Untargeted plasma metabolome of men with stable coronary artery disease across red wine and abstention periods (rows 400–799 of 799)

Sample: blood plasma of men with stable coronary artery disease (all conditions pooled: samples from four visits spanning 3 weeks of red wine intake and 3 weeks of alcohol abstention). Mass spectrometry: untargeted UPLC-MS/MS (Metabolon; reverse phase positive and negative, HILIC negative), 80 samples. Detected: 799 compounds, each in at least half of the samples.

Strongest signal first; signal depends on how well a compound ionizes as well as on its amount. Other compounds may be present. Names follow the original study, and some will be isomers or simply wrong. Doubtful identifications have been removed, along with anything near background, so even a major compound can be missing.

rank	compound
400	SM 32:2;O2 (tentative)
401	1-Methylinosine
402	S-Methylcysteine
403	LPI 16:0 (tentative)
404	Glycochenodeoxycholic acid 3-sulfate
405	3-Hydroxyhexadecanoic acid
406	O-Sulfotyrosine
407	3-Methoxytyrosine
408	2-Aminoheptanoic acid
409	Indole-3-carboxaldehyde
410	PE 18:0_22:6 (tentative)
411	Benzoic acid
412	3-Hydroxydodecanoic acid
413	N1-Acetylspermidine or N8-Acetylspermidine
414	Succinylcarnitine
415	N2,N2-Dimethylguanosine
416	5alpha-Pregnane-3beta,20alpha-diol disulfate
417	N-Methylhydroxyproline
418	4-Guanidinobutanoic acid
419	Guanidinosuccinic acid
420	Octadecanedioic acid
421	Quinolinic acid
422	CAR 4:0;OH
423	Cys-Gly
424	CAR 16:1 (tentative)
425	5-Methyluridine
426	DG 16:1_18:2 (tentative)
427	LPE 18:0 (tentative)
428	3-Methylxanthine
429	Cer 18:1;O2/18:0 (tentative)
430	SM 18:0;O2/22:0 (tentative)
431	DG 16:0_18:2 (tentative)
432	LPE P-18:1 (tentative)
433	Pentonic acid (tentative)
434	N5-Acetylornithine
435	2-Hydroxyisocaproic acid
436	Cortisol
437	3-Hydroxybutyrylglycine
438	2-Hydroxy-3-methylpentanoic acid
439	N-Acetyltaurine
440	CAR 14:0
441	Androstanediol monosulfate
442	Glycodeoxycholic acid 3-sulfate
443	Taurolithocholic acid 3-sulfate
444	2-Oxobutanoic acid
445	gamma-Glu-Ile (tentative)
446	gamma-Carboxyglutamic acid
447	Glutaric acid
448	Ectoine
449	Arabinose
450	Galactonic acid
451	3-Hydroxyhippuric acid
452	PE P-16:0/18:2 (tentative)
453	9-Hydroxystearic acid
454	Octadecadienedioic acid (tentative)
455	3-Hydroxy-2-ethylpropionic acid
456	PE 18:1_18:2 (tentative)
457	Succinimide
458	PE P-18:0/18:1
459	CAR 6:0;DC
460	FA 22:2
461	21-Hydroxypregnenolone disulfate
462	5-Hydroxylysine
463	FA 20:1;DC (tentative)
464	Perfluorooctanoic acid
465	2-Hydroxydecanoic acid
466	Cysteine-glutathione disulfide
467	Androsterone glucuronide
468	Phenylacetylcarnitine
469	Tiglylcarnitine
470	3-Hydroxydecanoic acid
471	Propionylglycine
472	LPC 18:3 (tentative)
473	Biliverdin
474	Kynurenic acid
475	Cer 38:1;O2 (tentative)
476	PC 18:2_18:3 (tentative)
477	4-Allylphenol sulfate
478	N-Formylanthranilic acid
479	Picolinoylglycine
480	PI 16:0_18:2
481	beta-Guanidinopropionic acid
482	PE P-16:0/18:1 (tentative)
483	2-Oxooctanoic acid
484	Dimethylguanidino valeric acid (tentative)
485	2-Aminophenol sulfate
486	Cystathionine
487	Glycochenodeoxycholic acid glucuronide
488	4-Ethylcatechol sulfate
489	N4-Acetylcytidine
490	Serotonin
491	PI 16:0_20:4 (tentative)
492	3-Methylglutaric acid or 2-Methylglutaric acid
493	Deoxycholic acid glucuronide
494	3-Methylcatechol sulfate
495	Thymol sulfate
496	MG 16:0
497	SM 38:0;O2 (tentative)
498	2-Aminoadipic acid
499	PI 16:0_18:1 (tentative)
500	Cinnamoylglycine
501	4-Hydroxyhippuric acid
502	Thyroxine
503	gamma-CEHC
504	Imidazolepropionic acid
505	SM 18:1;O2/16:0;O
506	Eicosanedioic acid
507	Orotidine
508	FA 10:1
509	Ethyl alpha-glucopyranoside
510	Pregnenolone sulfate
511	Homoserine
512	5alpha-Androstane-3beta,17alpha-diol disulfate
513	3-Hydroxyadipic acid (tentative)
514	N-Acetylglutamic acid
515	N-Acetylmethionine
516	Pro-Gly
517	3-Hydroxyoctanoic acid
518	2-Hydroxynervonic acid (tentative)
519	Taurochenodeoxycholic acid
520	Hexadecanedioic acid
521	p-Cresol glucuronide (tentative)
522	DG 34:3 (tentative)
523	N-Acetylcarnosine
524	Spermidine
525	Xylose
526	11beta-Hydroxyandrosterone 3-glucuronide
527	1,3-Dimethyluric acid
528	Palmitoylethanolamide
529	Isoursodeoxycholic acid
530	Ribitol
531	Metabolonic lactone sulfate
532	MG 20:4
533	Glycoursodeoxycholic acid
534	Lithocholic acid sulfate
535	Adenine
536	CAR 20:4
537	2-Isopropylmalic acid
538	LacCer 18:1;O2/24:1 (tentative)
539	2,3-Dihydroxy-2-methylbutanoic acid
540	Indoleacetylcarnitine (tentative)
541	Etiocholanolone glucuronide
542	5alpha-Androstane-3alpha,17beta-diol disulfate
543	1-Methylhistidine
544	S-Sulfocysteine
545	Glycerol 3-phosphate
546	Methyl indole-3-acetate
547	N-Acetylglucosamine or N-Acetylgalactosamine
548	Sedoheptulose
549	6-Bromotryptophan
550	PC P-16:0/16:1 (tentative)
551	Piperine
552	SM 38:3;O2 (tentative)
553	4-Hydroxyglutamic acid
554	PI 18:0_18:1 (tentative)
555	Oleoyl ethanolamide
556	2-Hydroxymyristic acid
557	N-Palmitoyl serine
558	CAR 6:0;OH
559	LPE P-16:0 (tentative)
560	2-Hydroxyoctanoic acid
561	CAR 24:0 (tentative)
562	Heme
563	Methyl 4-hydroxybenzoate sulfate
564	N-Acetyl-2-aminooctanoic acid (tentative)
565	Dopamine 3-O-sulfate
566	CAR 4:0;DC
567	Cortisone
568	gamma-Glu-His
569	Tetradecanedioic acid
570	N-Acetyl-beta-alanine
571	N6-Acetyllysine
572	3-Methoxycatechol sulfate
573	Citramalic acid
574	Salicyluric acid glucuronide (tentative)
575	Dihydrocaffeic acid sulfate
576	SM 31:1;O2 (tentative)
577	2-Methylbutyrylglycine
578	N6-Carboxymethyllysine
579	DG 18:2_22:6 (tentative)
580	Hydantoin-5-propionic acid
581	Cer 18:2;O2/22:0 (tentative)
582	C-Glycosyltryptophan
583	2-Hydroxyglutaric acid
584	CAR 18:3 (tentative)
585	Palmitoylcholine
586	gamma-Glu-Phe
587	Ursodeoxycholic acid
588	Betonicine
589	N-Methylalanine
590	PS 18:0_18:1
591	DG 16:0_20:4 (tentative)
592	Oxindole
593	SM 33:2;O2 (tentative)
594	Lanthionine
595	Dodecanedioic acid
596	N-Acetyl-1-methylhistidine (tentative)
597	Vanillylmandelic acid
598	N-Acetylvaline
599	3-Phosphoglyceric acid
600	Anthranilic acid
601	Galactitol
602	LPE P-18:0 (tentative)
603	CAR 20:3 (tentative)
604	Taurodeoxycholic acid
605	N-Acetylproline
606	Levulinoylcarnitine
607	4-Hydroxyphenylacetic acid
608	Taurochenodeoxycholic acid 3-sulfate
609	DG 16:0_18:1 (tentative)
610	Cer 40:2;O2 (tentative)
611	5alpha-Androstane-3alpha,17beta-diol monosulfate
612	N2-Acetyl-N6-methyllysine
613	5alpha-Pregnane-3beta,20alpha-diol monosulfate
614	Suberic acid
615	Linoleoylcholine (tentative)
616	Pregnanediol 3-O-glucuronide
617	N-Acetylhistidine
618	Uracil
619	9,10-DiHOME
620	N-Acetylglucosaminylasparagine
621	N-Oleoyl serine
622	HexCer 18:2;O2/22:0 (tentative)
623	Hyocholic acid
624	Carboxyethyl-GABA
625	CAR 17:0 (tentative)
626	4-Allylpyrocatechol sulfate
627	DG 16:1_20:4 (tentative)
628	N-Acetylphenylalanine
629	N-Acetylglutamine
630	FA 16:1;DC (tentative)
631	CAR 9:0
632	N-Palmitoylglycine
633	3-Ureidopropionic acid
634	Arachidonoylcholine
635	Isovalerylglycine
636	Methyl glucopyranoside
637	Dihydrothymine
638	LPG 18:2 (tentative)
639	Cortolone glucuronide
640	3-Methyladipic acid
641	N-Formylphenylalanine
642	Pristanic acid
643	DG 18:2_18:3 (tentative)
644	N-Acetylasparagine
645	gamma-Glu-Ala
646	HexCer 18:1;O2/18:0
647	N-Acetylaspartylglutamic acid
648	Levoglucosan
649	6-Oxopiperidine-2-carboxylic acid
650	3-Hydroxysebacic acid
651	PE 18:1_22:6 (tentative)
652	Isobutyrylglycine
653	3-(3-Hydroxyphenyl)propanoic acid
654	N-Acetylleucine
655	CAR 20:2 (tentative)
656	Campesterol
657	Maltose
658	1-Carboxyethylphenylalanine
659	3-Methylcytidine
660	Cer 18:2;O2/16:0 (tentative)
661	Oleoylcholine
662	Hypotaurine
663	beta-Citrylglutamic acid
664	Tetradecadienedioic acid (tentative)
665	beta-Sitosterol
666	5alpha-Androstane-3beta,17beta-diol monosulfate
667	2-Hydroxybehenic acid
668	14-HDoHE or 17-HDoHE
669	3,4-Methyleneheptanoic acid
670	gamma-Glu-Tyr
671	3-Indoleglyoxylic acid
672	4-Methoxyphenol sulfate
673	Sphinganine 1-phosphate
674	Inosine
675	12,13-DiHOME
676	Taurocholic acid
677	CAR 20:1 (tentative)
678	Taurodeoxycholic acid 3-sulfate
679	2-Naphthol sulfate
680	FA 12:1;DC (tentative)
681	N6-Carbamoylthreonyladenosine
682	CAR 18:1;DC (tentative)
683	Tiglylglycine
684	4-Hydroxyphenylpyruvic acid
685	CAR 20:0 (tentative)
686	LPG 16:0 (tentative)
687	N-Carbamoylalanine
688	Stearoylcholine (tentative)
689	N-Acetyltryptophan
690	Phe-Hyp (tentative)
691	Hexanoylglutamine
692	DG 18:1_18:3 (tentative)
693	Benzoylcarnitine (tentative)
694	CAR 18:0;DC (tentative)
695	Eugenol sulfate
696	5alpha-Pregnane-3beta,20beta-diol monosulfate
697	N-Palmitoyltaurine
698	DG 18:0_20:4 (tentative)
699	Allothreonine
700	delta-CEHC
701	Sebacic acid
702	N-Acetyltyrosine
703	Tyramine O-sulfate
704	Pantoic acid
705	5-Hydroxyhexanoic acid
706	DG 16:0_22:6 (tentative)
707	Deoxyuridine
708	N-Acetylcitrulline
709	N-Stearoylserine (tentative)
710	MG 20:3
711	4-Hydroxyphenylacetylglutamine
712	Cer 32:1;O2 (tentative)
713	Levulinic acid
714	Cer 18:0;O2/16:0
715	Valeric acid
716	Dihydrouracil
717	Isocitric lactone
718	2-Hydroxyeicosanoic acid (tentative)
719	N2,N5-Diacetylornithine
720	2'-O-Methyluridine
721	2-Aminooctanoic acid
722	4-Methylguaiacol sulfate
723	Cysteinesulfinic acid
724	17alpha-Hydroxypregnanolone glucuronide
725	DG 18:0_18:2 (tentative)
726	Butyrylglycine
727	o-Hydroxyatorvastatin
728	7-Methyluric acid
729	Umbelliferone sulfate
730	Saccharin
731	o-Cresol sulfate
732	Indoleacetyl glutamine
733	Glycohyocholic acid
734	3-Ethylcatechol sulfate
735	Phenylacetic acid
736	Galactosylhydroxylysine
737	Vanillactic acid
738	1,3,7-Trimethyluric acid
739	3,7-Dimethyluric acid
740	Pimelic acid
741	LPA 18:2 (tentative)
742	4-Oxoretinoic acid
743	Hydroquinone sulfate
744	LacCer 18:1;O2/22:0 (tentative)
745	5alpha-Androstane-3alpha,17beta-diol 17-glucuronide
746	LPC 24:0
747	gamma-Glu-Trp
748	Phe-Gly
749	Linoleoyl ethanolamide
750	Cholest-4-en-3-one
751	N-Oleoyl taurine
752	Cholic acid glucuronide
753	N-Methyltaurine
754	8-Methoxykynurenic acid
755	CAR 22:6 (tentative)
756	Homovanillic acid
757	CAR 24:1 (tentative)
758	gamma-CEHC glucuronide (tentative)
759	1-Carboxyethylleucine
760	Pyrraline
761	HexCer 18:2;O2/23:0 (tentative)
762	1-Carboxyethylvaline
763	Phenylacetylglutamic acid
764	5alpha-Androstan-3alpha,17alpha-diol monosulfate
765	N-Linoleoyltaurine (tentative)
766	2-Furoylglycine
767	CAR 18:1;OH
768	N-Stearoyltaurine
769	Xanthurenic acid
770	Acisoga
771	PE 18:2_20:4 (tentative)
772	CAR 22:4 (tentative)
773	S-Adenosylhomocysteine
774	2-Hydroxydecanedioic acid
775	2-Hydroxycaproic acid
776	1-Carboxyethylisoleucine
777	3-(3-Amino-3-carboxypropyl)uridine (tentative)
778	Cytidine
779	CAR 22:5 (tentative)
780	3,4-Methyleneheptanoylcarnitine
781	LPG 18:0
782	Carbamoylaspartic acid
783	Docosahexaenoylcholine
784	N-Acetylkynurenine
785	Riboflavin
786	Tetrahydrocortisol sulfate
787	5alpha-Androstane-3alpha,17alpha-diol disulfate
788	Succinyladenosine
789	delta-CEHC glucuronide (tentative)
790	3-Hydroxydodecanedioic acid (tentative)
791	cAMP
792	3-(3-Hydroxyphenyl)propionic acid sulfate
793	N-Acetyl-S-allylcysteine
794	3-Methoxytyramine sulfate
795	4-Methylhexanoylglutamine
796	17alpha-Hydroxypregnenolone 3-sulfate
797	N-Acetyl-3-methylhistidine (tentative)
798	m-Tyramine sulfate
799	4-Acetylphenol sulfate